# N6,N6,N6-Trimethyllysine

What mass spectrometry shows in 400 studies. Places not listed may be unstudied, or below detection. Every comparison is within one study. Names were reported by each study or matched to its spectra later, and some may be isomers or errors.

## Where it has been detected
blood plasma (Homo sapiens) | 29 studies
feces (Mus musculus) | 27 studies
blood serum (Homo sapiens) | 26 studies
blood serum (Mus musculus) | 25 studies
feces (Homo sapiens) | 22 studies
liver (Mus musculus) | 19 studies
urine (Homo sapiens) | 9 studies
cecal contents (Mus musculus) | 8 studies
blood plasma (Mus musculus) | 7 studies
colon contents (Mus musculus) | 5 studies
heart (Mus musculus) | 5 studies
brain (Mus musculus) | 5 studies
blood serum (Rattus norvegicus) | 5 studies
blood plasma (Bos taurus) | 4 studies
hippocampus (Mus musculus) | 4 studies
blood serum (Bos taurus) | 3 studies
head (Drosophila melanogaster) | 3 studies
cecal contents (Gallus gallus) | 3 studies
saliva (Homo sapiens) | 3 studies
cerebrospinal fluid (Homo sapiens) | 3 studies
intestinal contents (Mus musculus) | 3 studies
blood plasma (Rattus norvegicus) | 3 studies
cecal contents (Rattus norvegicus) | 3 studies
liver (Rattus norvegicus) | 3 studies
blood serum (Sus scrofa) | 3 studies
milk (Bos taurus) | 2 studies
blood serum (Capra hircus) | 2 studies
intestinal contents (Cyprinus carpio) | 2 studies
blood serum (Gallus gallus) | 2 studies
HEK293 cells (Homo sapiens) | 2 studies
nasal lavage fluid (Homo sapiens) | 2 studies
MDA-MB-231 cells (Homo sapiens) | 2 studies
colon (Homo sapiens) | 2 studies
breast milk (Homo sapiens) | 2 studies
intestinal contents (Larimichthys crocea) | 2 studies
lung (Mus musculus) | 2 studies
colon (Mus musculus) | 2 studies
tumor-associated macrophages (Mus musculus) | 2 studies
gastrocnemius muscle (Mus musculus) | 2 studies
cerebral cortex (Mus musculus) | 2 studies
quadriceps muscle (Mus musculus) | 2 studies
bone marrow-derived macrophages (Mus musculus) | 2 studies
liver (Oncorhynchus mykiss) | 2 studies
grain (Oryza sativa) | 2 studies
longissimus dorsi muscle (Ovis aries) | 2 studies
blood serum (Ovis aries) | 2 studies
feces (Rattus norvegicus) | 2 studies
cultured cells (Saccharomyces cerevisiae) | 2 studies
intestinal contents (Acrossocheilus fasciatus) | 1 study
skin (Ahaetulla prasina) | 1 study
leaf (Amaranthus caudatus) | 1 study
seed (Amaranthus caudatus) | 1 study
leaf (Amaranthus cruentus) | 1 study
seed (Amaranthus cruentus) | 1 study
leaf (Amaranthus hypochondriacus) | 1 study
seed (Amaranthus hypochondriacus) | 1 study
whole body (Anopheles coluzzii with Plasmodium falciparum) | 1 study
embryo (Anopheles gambiae) | 1 study
hindgut (Apis mellifera) | 1 study
liver (Aquarana catesbeiana) | 1 study
mycelium (Aspergillus fumigatus) | 1 study
fruiting body (Auricularia heimuer) | 1 study
coelomic fluid (Azumapecten farreri) | 1 study
taproot (Beta vulgaris) | 1 study
midgut (Bombyx mori) | 1 study
whole organism (Bombyx mori) | 1 study
whole larva (Bombyx mori) | 1 study
lung (Bos grunniens) | 1 study
liver (Bos grunniens) | 1 study
milk (Bos grunniens) | 1 study
feces (Bos taurus) | 1 study
jejunal contents (Bos taurus) | 1 study
rumen fluid (Bos taurus) | 1 study
colostrum (Bos taurus) | 1 study
mammary epithelial cells (Bos taurus) | 1 study
milk (Bubalus bubalis) | 1 study
copepodite (Calanus helgolandicus with Calanus finmarchicus) | 1 study
milk (Camelus bactrianus) | 1 study
blood serum (Canis lupus familiaris) | 1 study
blood plasma (Canis lupus familiaris) | 1 study
semen (Capra hircus) | 1 study
milk (Capra hircus) | 1 study
ovary (Capra hircus) | 1 study
uterus (Capra hircus) | 1 study
antler tip mesenchyme (Cervus nippon) | 1 study
seed (Chenopodium album) | 1 study
seed (Chenopodium formosanum) | 1 study
seed (Chenopodium quinoa) | 1 study
root (Cucurbita pepo) | 1 study
hindgut (Cyprinus carpio) | 1 study
hindgut (Cyprinus carpio with Aeromonas hydrophila) | 1 study
mycelium (Cytospora chrysosperma) | 1 study
larva (Danio rerio) | 1 study
intestine (Danio rerio) | 1 study
whole body (Drosophila melanogaster) | 1 study
muscle (Drosophila melanogaster) | 1 study
liver (Eleutheronema tetradactylum) | 1 study
intestine (Eleutheronema tetradactylum) | 1 study
milk (Equus asinus) | 1 study
milk (Equus caballus) | 1 study
hepatopancreas (Eriocheir sinensis) | 1 study
blood serum (Felis catus) | 1 study
feces (Felis catus) | 1 study
mycelium (Fusarium oxysporum) | 1 study
blood plasma (Gallus gallus) | 1 study
blood plasma (Gallus gallus with Mycoplasma synoviae) | 1 study
breast muscle (Gallus gallus) | 1 study
cecum (Gallus gallus) | 1 study
feces (Gallus gallus) | 1 study
liver (Gallus gallus) | 1 study
subcutaneous adipose tissue (Gallus gallus domesticus) | 1 study
hemolymph (Glossina morsitans morsitans) | 1 study
colorectal tumor (Homo sapiens) | 1 study
carotid atherosclerotic plaque (Homo sapiens) | 1 study
vaginal secretion (Homo sapiens) | 1 study
H1792 cells (Homo sapiens) | 1 study
colostrum (Homo sapiens) | 1 study
blood (Homo sapiens) | 1 study
U2OS cells (Homo sapiens) | 1 study
A549 cells (Homo sapiens) | 1 study
dried blood spot (Homo sapiens) | 1 study
HepG2 cells (Homo sapiens) | 1 study
AGS cells (Homo sapiens) | 1 study
left atrial appendage (Homo sapiens) | 1 study
monocytes (Homo sapiens) | 1 study
CD14+ monocytes (Homo sapiens) | 1 study
synovial fluid (Homo sapiens) | 1 study
thrombus (Homo sapiens) | 1 study
tear fluid (Homo sapiens) | 1 study
pluripotent stem cells (Homo sapiens) | 1 study
definitive endoderm (Homo sapiens) | 1 study
kidney (Homo sapiens) | 1 study
corneal epithelial cells (Homo sapiens) | 1 study
corneal epithelial cells (Homo sapiens with Panax notoginseng) | 1 study
bronchial epithelial lining fluid (Homo sapiens) | 1 study
sputum (Homo sapiens) | 1 study
Ramos cells (Homo sapiens) | 1 study
B cells (Homo sapiens with Human gammaherpesvirus 4) | 1 study
PC-3M cells (Homo sapiens) | 1 study
skin (Homo sapiens) | 1 study
HEK293T cells (Homo sapiens) | 1 study
patient-derived xenograft tumor (Homo sapiens with Mus musculus) | 1 study
breast tumor (Homo sapiens) | 1 study
meconium (Homo sapiens) | 1 study
leukocytes (Homo sapiens) | 1 study
cerebrospinal fluid (Homo sapiens with Trypanosoma brucei) | 1 study
blood plasma (Homo sapiens with Trypanosoma brucei) | 1 study
semen (Homo sapiens) | 1 study
MCF-7 cells (Homo sapiens) | 1 study
activated T cells (Homo sapiens) | 1 study
milk (Homo sapiens) | 1 study
glioblastoma xenograft (Homo sapiens with Mus musculus) | 1 study
regulatory T cells (Homo sapiens) | 1 study
colorectum (Homo sapiens) | 1 study
THP-1 cells (Homo sapiens) | 1 study
pancreas (Homo sapiens) | 1 study
Panc 10.05 cells (Homo sapiens) | 1 study
ISE6 cells (Ixodes scapularis) | 1 study
ISE6 cells (Ixodes scapularis with Anaplasma phagocytophilum) | 1 study
ISE6 cells (Ixodes scapularis with Borrelia burgdorferi) | 1 study
ISE6 cells (Ixodes scapularis with Rickettsia buchneri) | 1 study
hemolymph plasma (Litopenaeus vannamei with Vibrio parahaemolyticus) | 1 study
forewing (Lycorma delicatula) | 1 study
anterior insular cortex (Macaca fascicularis) | 1 study
parietal cortex (Macaca fascicularis) | 1 study
primary visual cortex (Macaca fascicularis) | 1 study
hepatopancreas (Macrobrachium rosenbergii) | 1 study
seed (Medicago truncatula) | 1 study
intestinal contents (Micropterus salmoides) | 1 study
glioblastoma (Mus musculus) | 1 study
duodenal contents (Mus musculus) | 1 study
jejunal contents (Mus musculus) | 1 study
ileal contents (Mus musculus) | 1 study
lung (Mus musculus with Aspergillus fumigatus) | 1 study
sperm (Mus musculus) | 1 study
testis (Mus musculus) | 1 study
B16 cells (Mus musculus) | 1 study
femur (Mus musculus) | 1 study
heart left ventricle (Mus musculus) | 1 study
feces (Mus musculus with Rhizopus microsporus) | 1 study
hepatocellular carcinoma (Mus musculus) | 1 study
jejunum (Mus musculus) | 1 study
medial prefrontal cortex (Mus musculus) | 1 study
BV-2 cells (Mus musculus) | 1 study
frontal lobe (Mus musculus) | 1 study
4T1 tumor (Mus musculus) | 1 study
MSIE cells (Mus musculus) | 1 study
feces (Mus musculus with Saccharomyces boulardii) | 1 study
left ventricle (Mus musculus) | 1 study
CD4+ T cells (Mus musculus) | 1 study
colorectal tumor (Mus musculus) | 1 study
subcutaneous adipose tissue (Mus musculus) | 1 study
gut contents (Mus musculus) | 1 study
intestinal contents (Mus musculus with Escherichia coli) | 1 study
stomach (Mus musculus) | 1 study
kidney (Mus musculus) | 1 study
NIH-3T3 cells (Mus musculus) | 1 study
lens (Mus musculus) | 1 study
lens fiber cells (Mus musculus) | 1 study
epididymal white adipose tissue (Mus musculus) | 1 study
skeletal muscle (Mus musculus) | 1 study
visceral white adipose tissue (Mus musculus) | 1 study
embryonic stem cells (Mus musculus) | 1 study
prostate (Mus musculus) | 1 study
placenta (Mus musculus) | 1 study
fetal serum (Mus musculus) | 1 study
embryonic fibroblasts (Mus musculus) | 1 study
macrophages (Mus musculus) | 1 study
striatum (Mus musculus) | 1 study
bone marrow stromal cells (Mus musculus) | 1 study
bone marrow monocytes (Mus musculus) | 1 study
blood serum (Oreochromis niloticus) | 1 study
blood plasma (Oryctolagus cuniculus) | 1 study
longissimus dorsi muscle (Oryctolagus cuniculus) | 1 study
abdominal aorta (Oryctolagus cuniculus) | 1 study
blood plasma (Ovis aries) | 1 study
colonic contents (Ovis aries) | 1 study
milk (Ovis aries) | 1 study
feces (Panthera tigris altaica) | 1 study
hepatopancreas (Penaeus vannamei) | 1 study
colon (Rattus norvegicus) | 1 study
myocardium (Rattus norvegicus) | 1 study
trigeminal nucleus caudalis (Rattus norvegicus) | 1 study
left ventricle (Rattus norvegicus) | 1 study
INS-1 cells (Rattus norvegicus) | 1 study
hippocampus (Rattus norvegicus) | 1 study
gill (Scapharca subcrenata) | 1 study
intestine (Seriola dumerili) | 1 study
midgut (Sesamia inferens) | 1 study
intestinal contents (Siniperca chuatsi) | 1 study
tuber (Solanum tuberosum) | 1 study
biceps femoris muscle (Sus scrofa) | 1 study
cecal content (Sus scrofa) | 1 study
blood plasma (Sus scrofa) | 1 study
cervix (Sus scrofa) | 1 study
endometrium (Sus scrofa) | 1 study
colon contents (Sus scrofa) | 1 study
jejunum (Sus scrofa) | 1 study
placenta (Sus scrofa) | 1 study
heart (Sus scrofa) | 1 study
milk (Sus scrofa) | 1 study
ileum (Sus scrofa) | 1 study
feces (Taeniopygia guttata) | 1 study
pupa (Telenomus remus) | 1 study
grain (Triticum aestivum) | 1 study
mycelium (Verticillium dahliae) | 1 study
leaf (Vitis vinifera) | 1 study
compost (microbial community) | 1 study
cultured cells (microbial community) | 1 study
facial skin (microbial community with Mus musculus) | 1 study
supragingival dental plaque (microbial community with Homo sapiens) | 1 study

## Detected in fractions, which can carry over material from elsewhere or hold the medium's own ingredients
cell suspension culture, soluble fraction (Arabidopsis thaliana) | 1 study
urine, extracellular vesicles (Homo sapiens) | 1 study
End1/E6E7 cells, culture medium (Homo sapiens with Gardnerella vaginalis) | 1 study
MSIE cells, culture medium (Mus musculus) | 1 study
cultured cells, culture medium (Trypanosoma congolense) | 1 study
culture medium (Trypanosoma congolense) | 1 study

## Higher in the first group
EDTA blood plasma of adults; transplant recipients without GvHD (day 90) vs healthy sibling donors: 2.3x (n=31)
EDTA blood plasma of adults; transplant recipients at acute GvHD onset vs healthy sibling donors: 2.9x (n=12)
fasting blood serum from adults; diabetic kidney disease vs controls: 2.2x (n=8)
serum of male C57BL/6 mice; intratracheal LPS (8 h) vs saline: 1.7x (n=5)
human serum; chronic kidney disease vs healthy: 2.4x (n=9)
serum of adult COVID-19 patients without major comorbidities; critical vs asymptomatic COVID-19: 1.6x (n=5)
serum of adult COVID-19 patients without major comorbidities; fatal vs asymptomatic COVID-19: 2.7x (n=16)
colonic contents of male C57BL/6 mice; DSS-induced colitis vs healthy: 7.2x (n=8)
embryos laid by blood-fed Anopheles gambiae females; 22-24 h vs 4-6 h after laying, dsGFP control embryos: 12x (n=3)
embryos laid by blood-fed Anopheles gambiae females; 36-38 h vs 4-6 h after laying, dsGFP control embryos: 13x (n=3)
feces of male C57BL/6J mice; azithromycin exposure vs no antibiotic: 3.4x (n=10)
feces of mice; antibiotic treatment vs none, both PRV-infected (2 dpi): 8.3x (n=4)
feces of adult C57BL/6J mice; DSS-induced colitis vs untreated control: 2.4x (n=8)
feces of female C57BL/6J mice; antibiotic treatment vs untreated: 3.2x (n=8)
dehusked grain of Hassawi red rice (Oryza sativa); hd4 mutant vs wild type: 1.6x (n=3)
leaves of field-grown Vitis vinifera 'Malvasia Fina' vines; esca chlorotic leaves vs healthy vines: 1.6x (n=6)
lung of female ApoE-/- mice; cigarette smoke vs filtered air, 3 months: 1.5x (n=9)
mouse RAW 264.7 macrophage cells; H. pylori PMSS1 infection vs uninfected: 1.7x (n=4)
skin biopsies from the lower leg of older human adults; chronic venous ulcer edge vs unwounded skin: 1.6x (n=9)
taproots of greenhouse-grown sugarbeet (Beta vulgaris) plants; 40 d storage at 12 °C vs at harvest: 1.8x (n=6)
taproots of greenhouse-grown sugarbeet (Beta vulgaris) plants; 120 d storage at 12 °C vs at harvest: 2.1x (n=6)

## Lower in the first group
human T cells expanded in culture from peripheral blood mononuclear cells after anti-CD3/CD28 activation; 10 mM lactic acid vs control medium (12 days): 2.4x (n=4)
bone marrow-derived macrophages from male C57BL/6 mice, differentiated with L929-conditioned medium; LPS (6 h) vs unstimulated: 1.6x (n=4)
feces of mice; non-absorbable antibiotics vs saline, both after total lung irradiation: 1.5x (n=6)
feces of male C57BL/6 mice; doxorubicin (5 mg/kg weekly, 5 weeks) vs saline: 3.3x (n=8)
intestinal contents of largemouth bass (Micropterus salmoides); dietary Cetobacterium somerae LY-01 vs none, both on a high-fat diet: 1.9x (n=6)
surgically resected human kidney tissue from clear cell renal cell carcinoma patients; ccRCC tumour vs adjacent normal kidney: 2.8x (n=11)
leaves of field-grown Vitis vinifera 'Malvasia Fina' vines; esca scorched vs chlorotic leaves: 2.1x (n=6)
dorsolateral prostate lobes of 24-week-old FVB mice; Hi-MYC vs wild type, both on control diet: 1.8x (n=6)
dorsolateral prostate lobes of 24-week-old FVB mice; Hi-MYC vs wild type, both on high-fat diet: 1.8x (n=6)
mature grains of Amaranthus cruentus; cultivar Hopi Red Dye vs Golden Giant: 3.3x (n=3)
Toxoplasma gondii RH tachyzoites grown in human foreskin fibroblasts and harvested at room temperature; Kelch13/EPS15/PPG1 triple knockdown vs parental TIR1, both 36 h auxin: 2.5x (n=5)
urine (spot and 24-h) of adults in an inpatient feeding trial; ultra-processed diet vs unprocessed diet (2 weeks each, crossover): 2.2x (n=20)